Title: Endoplasmic reticulum versus Golgi lipids in IDH1 wild-type U251 glioma cells

Endoplasmic reticulum-enriched and Golgi-enriched fractions were prepared from human U251 glioma cells expressing wild-type IDH1, using separate commercial enrichment kits for each organelle. Their lipids were extracted and profiled by reversed-phase LC-MS in negative ion mode. The ER is the main site of phospholipid synthesis, while the Golgi receives membrane lipids from it and sorts them onward.

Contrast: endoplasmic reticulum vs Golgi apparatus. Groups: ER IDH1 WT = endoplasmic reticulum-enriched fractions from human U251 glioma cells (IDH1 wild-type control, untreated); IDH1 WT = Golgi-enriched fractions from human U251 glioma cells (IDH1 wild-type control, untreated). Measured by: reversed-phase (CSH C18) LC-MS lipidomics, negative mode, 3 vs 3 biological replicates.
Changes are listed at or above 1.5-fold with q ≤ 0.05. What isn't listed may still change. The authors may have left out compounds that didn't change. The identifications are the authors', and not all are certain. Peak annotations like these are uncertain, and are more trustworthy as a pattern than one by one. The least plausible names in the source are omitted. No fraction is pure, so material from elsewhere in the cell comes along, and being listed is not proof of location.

Of 11 compounds compared, 1 was higher and 4 lower in “ER IDH1 WT” than in “IDH1 WT”.

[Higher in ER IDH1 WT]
LPE 18:0: 1.8-fold, 3/3 agree.

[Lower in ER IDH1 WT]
PE 16:1_18:1: 4.6-fold, 3/3 agree; PE 18:1_20:4: 4.1-fold, 3/3 agree; PE 16:1_18:0: 2.8-fold, 3/3 agree; LPE P-16:0: 2.2-fold, 3/3 agree.

Diacyl phosphatidylethanolamines with 16:1 or 18:1 chains, such as PE 16:1_18:1 and PE 16:1_18:0, are lower in the ER fraction than in the Golgi fraction, whereas LPE 18:0 is higher. Each organelle was isolated with a different kit, so the fractions are crude and may differ in how they were processed as well as in composition.